Metabolites in root exudates of wild-type rice (Zhonghua 11) grown under low phosphate, negative-mode LC-MS

Wild-type rice plants of the japonica cultivar Zhonghua 11 were grown hydroponically with very little phosphate for 40 days. Their rinsed roots were then soaked in ultrapure water in the dark for a day, and the compounds released into that water were surveyed by untargeted liquid chromatography–mass spectrometry in negative ion mode. Phosphate-starved roots are known to release organic acids and other compounds that can help free bound phosphate in the soil.

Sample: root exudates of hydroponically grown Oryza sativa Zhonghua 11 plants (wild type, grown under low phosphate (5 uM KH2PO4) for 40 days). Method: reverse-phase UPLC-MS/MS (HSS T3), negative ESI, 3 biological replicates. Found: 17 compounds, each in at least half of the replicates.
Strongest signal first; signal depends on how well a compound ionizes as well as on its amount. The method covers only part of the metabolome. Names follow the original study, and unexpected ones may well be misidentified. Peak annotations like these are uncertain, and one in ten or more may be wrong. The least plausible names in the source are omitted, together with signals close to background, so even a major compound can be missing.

* 9,12,13-TriHOME
* Citric acid
* Phenylalanine
* Tryptophan
* Azelaic acid
* Palmitic acid
* Stearic acid
* 4-Hydroxybenzaldehyde
* Guanosine
* Vanillic acid
* 4-Hydroxybenzoic acid
* Adenosine
* Lauric acid
* 4-Hydroxycinnamic acid
* Inosine
* Abscisic acid
* LPE 18:2

An oxidized linoleic acid product (9,12,13-TriHOME) and citric acid lead the list, followed by the aromatic amino acids phenylalanine and tryptophan and the dicarboxylic acid azelaic acid. Simple phenolic acids (vanillic, 4-hydroxybenzoic and 4-hydroxycinnamic acid), purine nucleosides and the hormone abscisic acid are also detected. Free saturated fatty acids such as palmitic and stearic acid are common background in mass spectrometry, so their presence in a water collection solution may partly reflect handling.